== TG 16:0_18:2_20:5 ==

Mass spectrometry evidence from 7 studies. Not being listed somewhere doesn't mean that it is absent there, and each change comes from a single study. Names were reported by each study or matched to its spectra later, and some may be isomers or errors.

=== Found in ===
- liver (Mus musculus) — 2 studies
- coelomic fluid (Azumapecten farreri) — 1 study
- kidney marrow (Danio rerio) — 1 study
- blood serum (Homo sapiens) — 1 study
- blood plasma (Mus musculus) — 1 study
- liver (Sus scrofa) — 1 study